Nicotiana attenuata leaf metabolites 72 h after simulated Manduca sexta herbivory versus unelicited leaves

To mimic attack by the tobacco hornworm (Manduca sexta), leaves of an inbred Nicotiana attenuata line were punctured with a fabric pattern wheel, and diluted larval oral secretions were applied to the wounds. This treatment triggers the jasmonate-mediated defence responses that caterpillar feeding normally induces. Treated leaves harvested 72 h later were compared with unelicited leaves collected at the start of the experiment. A small panel of annotated defence metabolites was measured by LC-ESI-TOF mass spectrometry.

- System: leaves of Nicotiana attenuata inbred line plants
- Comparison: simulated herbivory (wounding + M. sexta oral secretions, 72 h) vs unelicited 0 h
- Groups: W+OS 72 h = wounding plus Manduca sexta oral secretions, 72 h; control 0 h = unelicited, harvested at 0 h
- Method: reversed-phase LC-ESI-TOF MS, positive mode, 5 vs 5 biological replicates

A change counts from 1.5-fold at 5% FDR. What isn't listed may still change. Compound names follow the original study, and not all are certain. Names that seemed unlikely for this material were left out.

Of 7 compounds compared, 3 were higher and none lower in “W+OS 72 h” than in “control 0 h”.

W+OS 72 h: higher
compound	fold
Attenoside	2.6x
Nicotine	1.6x
Nicotianoside VI	1.6x

The compounds that rise are known anti-herbivore defences: the alkaloid nicotine and two 17-hydroxygeranyllinalool diterpene glycosides, attenoside and nicotianoside VI. The controls were harvested at the start rather than alongside the treated leaves, so the two groups also differ by three days of plant age.